Metabolites in human IOBA-NHC conjunctival epithelial cells under hyperosmotic NaCl stress (480 vs 280 mOsm/l, 24 h)

IOBA-NHC is a spontaneously immortalized line of normal human conjunctival epithelial cells, used here to model the salty, hyperosmolar tear film of dry eye disease. The cells were moved to serum-free keratinocyte medium and kept for 24 hours either in unadjusted medium of about 280 mOsm/l or in medium raised to about 480 mOsm/l by adding NaCl. Cell extracts were profiled by reversed-phase LC-MS in positive ion mode. Cells under sustained hypertonic stress are known to accumulate small organic osmolytes that balance the outside osmolarity without disturbing proteins.

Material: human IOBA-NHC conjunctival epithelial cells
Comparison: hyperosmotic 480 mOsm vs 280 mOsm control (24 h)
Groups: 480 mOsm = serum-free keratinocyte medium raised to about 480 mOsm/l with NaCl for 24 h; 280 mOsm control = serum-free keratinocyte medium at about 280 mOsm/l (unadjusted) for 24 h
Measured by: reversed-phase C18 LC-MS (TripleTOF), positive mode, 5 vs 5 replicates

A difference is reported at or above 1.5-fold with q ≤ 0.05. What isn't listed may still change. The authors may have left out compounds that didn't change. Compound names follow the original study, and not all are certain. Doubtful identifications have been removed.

Of 14 compounds tested, 11 were higher and none lower in “480 mOsm” than in “280 mOsm control”.

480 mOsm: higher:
Name,Factor,Replicates agreeing
Glycerophosphocholine,8.7×,5/5
Methionine,2.4×,5/5
Tyrosine,2.3×,5/5
Gln-Leu,2.3×,5/5
Phenylalanine,2.1×,5/5
S-Adenosylmethionine,1.9×,5/5
Carnitine,1.7×,5/5
Proline,1.7×,5/5
Valine,1.7×,5/5
2-Methylbutyrylcarnitine,1.6×,5/5
Tryptophan,1.5×,5/5

Glycerophosphocholine shows by far the largest rise. It is a classic organic osmolyte that kidney and other cells build up under hypertonic stress. Carnitine and several amino acids such as proline, methionine and tyrosine also rise, which fits a general accumulation of compatible solutes, though only a small set of identified metabolites was compared.